**Serum short-chain fatty acids in clear cell renal cell carcinoma patients and healthy controls**

Serum from patients with clear cell renal cell carcinoma, the most common kidney cancer, is compared with serum from age- and sex-matched healthy volunteers. A targeted panel measured seven short-chain fatty acids made largely by gut bacteria. The study links lower levels of a propionate-producing Lachnospiraceae bacterium in patients' stool to tumour progression.

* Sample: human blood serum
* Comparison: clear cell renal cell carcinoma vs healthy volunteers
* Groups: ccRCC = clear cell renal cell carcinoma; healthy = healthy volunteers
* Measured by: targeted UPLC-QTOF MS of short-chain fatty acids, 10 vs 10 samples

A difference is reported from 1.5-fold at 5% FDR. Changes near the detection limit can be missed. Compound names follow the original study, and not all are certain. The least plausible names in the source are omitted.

Of 7 compounds tested, none was higher and 5 lower in “ccRCC” than in “healthy”.

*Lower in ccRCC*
metabolite	fold change
Isobutyric acid	11-fold
Caproic acid	3.1-fold
Valeric acid	2.2-fold
Butyric acid	1.7-fold
Propionic acid	1.6-fold

All five changed acids are lower in patients; isobutyric acid falls most, and propionic and butyric acids fall modestly. Diet, medication and kidney function can also affect circulating short-chain fatty acids, so these group differences need not come from the gut microbiota alone.